# Leaf metabolites of Amaranthus cruentus cultivar Golden Giant

This profile covers leaves of Golden Giant, a grain amaranth cultivar of Amaranthus cruentus, harvested from two-month-old greenhouse-grown plants. The tissue was ground in liquid nitrogen, freeze-dried and analysed by untargeted liquid chromatography–tandem mass spectrometry, with identifications made against authentic standards.

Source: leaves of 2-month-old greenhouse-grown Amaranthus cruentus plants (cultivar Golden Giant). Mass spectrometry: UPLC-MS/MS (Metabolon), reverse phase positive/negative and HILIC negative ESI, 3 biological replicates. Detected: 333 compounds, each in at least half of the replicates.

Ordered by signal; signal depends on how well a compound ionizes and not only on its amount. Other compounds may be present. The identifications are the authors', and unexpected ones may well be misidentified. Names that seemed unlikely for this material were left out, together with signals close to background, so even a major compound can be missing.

Rank	Molecule
1	Betaine
2	Threonic acid
3	Glutamic acid
4	Glyceric acid
5	Choline
6	MGDG 18:3_18:3 (tentative)
7	Succinic acid
8	Trigonelline
9	Methyl phosphate
10	Alanine
11	Sucrose
12	Isoleucine
13	Sedoheptulose
14	Glutamine
15	N6,N6,N6-Trimethyllysine
16	Phenylalanine
17	Pheophytin a
18	S-Methylmethionine
19	Aspartic acid
20	Pheophorbide A
21	Rutin
22	DGDG 18:3_18:3
23	Valine
24	Leucine
25	alpha-Tocopherol
26	Carotene diol
27	Tryptophan
28	Serine
29	Lysine
30	DGDG 16:0_18:3
31	PC 16:0_18:2
32	GABA
33	Glycerophosphocholine
34	MGDG 18:2_18:3 (tentative)
35	3-Methoxytyramine
36	Erythronic acid (tentative)
37	PC 18:2_18:2
38	Adenine
39	PC 16:0_18:1
40	MGDG 16:0_18:3 (tentative)
41	Oxalic acid
42	Phosphate
43	Proline
44	Pipecolic acid
45	MGDG 18:2_18:2 (tentative)
46	Asparagine
47	PC 18:1_18:2 (tentative)
48	Threonine
49	Sulfate (tentative)
50	Phosphocholine
51	PG 16:1_18:3 (tentative)
52	Malic acid
53	Dopamine
54	Glucose
55	PC 18:2_18:3 (tentative)
56	Glutathione
57	Tryptamine
58	PE 16:0_18:2
59	Glycerophosphoglycerol
60	Galactonic acid
61	Citramalic acid
62	Shikimic acid
63	Isocitric acid
64	N-Acetylthreonine
65	Methionine
66	Histamine
67	Arginine
68	DGDG 16:0_18:2 (tentative)
69	Pentonic acid (tentative)
70	Ascorbic acid
71	MGDG 16:0_18:2 (tentative)
72	Lyxonic acid
73	Citric acid
74	Gluconic acid
75	PG 16:0_16:0
76	Adenosine
77	PC 18:3_18:3 (tentative)
78	Arabonic acid or Xylonic acid
79	Glycine
80	DGDG 18:2_18:2 (tentative)
81	Pyridoxal
82	Glucaric acid
83	2-Oxoglutaric acid
84	Nicotinamide riboside
85	3-Deoxy-D-manno-octulosonic acid
86	PG 16:0_18:3 (tentative)
87	PE 18:2_18:2 (tentative)
88	myo-Inositol
89	Fructose
90	Tyramine
91	DG 18:2_18:3 (tentative)
92	DG 16:0_18:3 (tentative)
93	PG 16:0_18:2
94	gamma-Tocopherol or beta-Tocopherol
95	DG 18:2_18:2 (tentative)
96	Methionine sulfoxide
97	PE 16:0_18:1
98	2-Isopropylmalic acid
99	PE 18:2_18:3 (tentative)
100	DGDG 18:2_18:3 (tentative)
101	Nicotinic acid riboside
102	2,3-Dihydroxy-2-methylbutanoic acid
103	Carboxyethyl-GABA
104	PS 16:0_18:1
105	Gulonic acid (tentative)
106	Uridine
107	Kynurenic acid
108	PI 16:0_18:2
109	Dehydrophytosphingosine (tentative)
110	PC 18:0_18:1
111	Glycerophosphoinositol (tentative)
112	Galactosylglycerol
113	4-Guanidinobutanoic acid
114	PG 16:0_18:1
115	PI 16:0_18:3 (tentative)
116	Hydroxypyruvic acid
117	Citrulline
118	AMP
119	Nicotianamine
120	Pyruvic acid
121	Pyridoxamine
122	3-Methylhistidine
123	Stachyose
124	DG 16:0_18:2 (tentative)
125	N-Acetylarginine
126	Saccharopine
127	Allantoin
128	5'-Methylthioadenosine
129	MGMG 18:3 (tentative)
130	Dimethylethanolamine
131	4-Pyridoxic acid
132	Cytidine
133	Ribonic acid
134	Salicylate glucoside
135	MGDG 16:3_18:3
136	Tartronic acid
137	Galactaric acid
138	PI 16:0_18:1 (tentative)
139	Fumaric acid
140	2,4-Dihydroxybutanoic acid
141	3-Hydroxy-3-methylglutaric acid
142	2,3-Dihydroxyisovaleric acid
143	Kaempferol 3-O-glucoside or Kaempferol 3-O-galactoside
144	N-Acetylglutamic acid
145	3-Dehydroshikimic acid
146	N6,N6-Dimethyllysine
147	Digalactosylglycerol (tentative)
148	Pyroglutamic acid
149	Imidazoleacetic acid
150	Ribose
151	Methyl glucopyranoside
152	Malonic acid
153	1-Methyladenine
154	N-Acetylglucosamine or N-Acetylgalactosamine
155	Glycerophosphoethanolamine
156	N-Acetylproline
157	FA 12:1;DC (tentative)
158	Kynurenine
159	Nicotinamide
160	3-Hydroxypropionic acid
161	2,3-Dihydroxybutyric acid
162	Glycerol
163	Methylsuccinic acid
164	PC 38:2 (tentative)
165	5'-Deoxy-5'-(methylsulfinyl)adenosine
166	NMN
167	Cysteine
168	Histidine
169	Guanosine
170	Gentisic acid 5-glucoside
171	Ornithine
172	Imidazolelactic acid
173	Aconitic acid
174	Galactinol
175	beta-Alanine
176	LPC 16:0
177	Tyrosine
178	Ribitol
179	Phenethylamine
180	Glucuronic acid
181	PA 18:2_18:3 (tentative)
182	Phytosphingosine
183	N-Methylproline
184	Maltose
185	Ferulic acid
186	Gly-Pro
187	Xanthine
188	3-Phosphoglyceric acid
189	N-Carbamoylputrescine
190	Citraconic acid or Glutaconic acid
191	FA 18:3
192	LPC 18:2 (tentative)
193	Cytosine
194	2-Amino-4-cyanobutanoic acid
195	N-Acetylputrescine
196	Riboflavin
197	Ketoleucine
198	Glutaric acid
199	UMP
200	S-Adenosylmethionine
201	PA 16:0_18:3 (tentative)
202	2-Methylcitric acid or Homocitric acid
203	Glycerophosphoserine (tentative)
204	gamma-Glu-Val
205	Pro-Ala
206	beta-Cryptoxanthin
207	3-Hydroxybenzoic acid
208	LPC 18:1 (tentative)
209	Pantothenic acid
210	PC 16:1_18:3 (tentative)
211	3-Methyl-2-oxovaleric acid
212	PA 18:3_18:3 (tentative)
213	Ribulose or Xylulose
214	Uric acid
215	N-Acetylhistamine
216	gamma-Glu-Ala
217	Phenylpyruvic acid
218	N-Formylanthranilic acid
219	N6-Methyllysine
220	3-Methyl-2-oxobutanoic acid
221	gamma-Glu-Cys
222	Salicylic acid
223	LPE 16:0
224	LPC 18:1
225	Dehydroascorbic acid
226	1-Methylhistidine
227	LPC 18:2
228	N-Acetylaspartic acid
229	N-Acetylserine
230	Orotic acid
231	Dihydroorotic acid
232	LPG 16:0 (tentative)
233	Heptadecanoic acid
234	4-Hydroxycinnamic acid
235	3-Aminoisobutyric acid
236	Maleic acid
237	Pro-Gly
238	N-Acetylhistidine
239	Glycolic acid
240	DGMG 18:3 (tentative)
241	Cysteine-glutathione disulfide
242	Pentadecanoic acid
243	DG 34:3 (tentative)
244	3-Ureidopropionic acid
245	NAD+
246	Homoserine
247	Arabitol or Xylitol
248	2-Oxoarginine (tentative)
249	Pro-Pro
250	1-Methyl-4-imidazoleacetic acid
251	13-HODE or 9-HODE
252	Fructoselysine
253	N1-Acetylspermidine or N8-Acetylspermidine
254	Inosine
255	Pi-Methylimidazoleacetic acid
256	Stachydrine
257	Glycerol 3-phosphate
258	LPC 18:3 (tentative)
259	Quinolinic acid
260	7-Methylguanine
261	N6-Carbamoylthreonyladenosine
262	N-Acetylglucosaminylasparagine
263	N-Monomethylarginine
264	Vanillin
265	Phosphoethanolamine
266	5-Methylthioribose (tentative)
267	LPE 18:2 (tentative)
268	Stigmasterol
269	FMN
270	Deoxyadenosine
271	DG 16:0_18:1 (tentative)
272	Xylose
273	N-Acetyltyrosine
274	Anthranilic acid
275	Maltitol or Lactitol or Cellobiitol or Palatinitol
276	Allantoic acid
277	1,5-Anhydroglucitol
278	Spermidine
279	PC 16:0_18:2;O (tentative)
280	DGDG 16:3_18:3
281	Gentisic acid
282	S-Adenosylhomocysteine
283	3-Hydroxycinnamic acid
284	Pyridoxamine 5'-phosphate
285	Gly-Val
286	4-Hydroxyphenylpyruvic acid
287	S-Methylglutathione
288	N6-Acetyllysine
289	2-Aminoadipic acid
290	Xanthosine
291	3-(3-Amino-3-carboxypropyl)uridine (tentative)
292	LPC 18:0
293	Caffeic acid
294	Indole-3-carboxaldehyde
295	N-Acetylglutamine
296	LPG 18:3 (tentative)
297	Methionine sulfone
298	Suberic acid
299	PE 16:0_16:1 (tentative)
300	Serotonin
301	Sphinganine
302	gamma-Glu-Glu
303	Thioproline
304	N-Acetylmethionine sulfoxide
305	Azelaic acid
306	2-Hydroxyglutaric acid
307	SQMG 18:3 (tentative)
308	Hypoxanthine
309	Abscisic acid
310	2'-O-Methylcytidine
311	Cysteinesulfinic acid
312	gamma-Glu-Ile (tentative)
313	3-Methylcytidine
314	3-Amino-2-piperidone
315	Ethanolamine
316	S-Methylcysteine
317	Sedoheptulose 7-phosphate
318	Leu-Gly
319	Thymidine
320	Cytidine 2',3'-cyclic phosphate
321	LPE 18:1
322	Oleoyl ethanolamide
323	N-Acetylphenylalanine
324	Asp-Asp
325	Pseudouridine
326	N6-Methyladenosine
327	N-Acetylisoleucine
328	Ile-Gly
329	Phosphoenolpyruvic acid
330	LPI 16:0
331	N-Acetylmethionine
332	Jasmonic acid
333	Oxindole-3-acetic acid

Glycine betaine dominates, followed by threonic, glutamic and glyceric acids and choline. Thylakoid galactolipids with 18:3 chains, pheophytin a and tocopherol reflect the photosynthetic tissue, and the flavonol glycoside rutin ranks comparatively high. Ionization efficiency differs between compounds, so ranks across chemical classes are only approximate.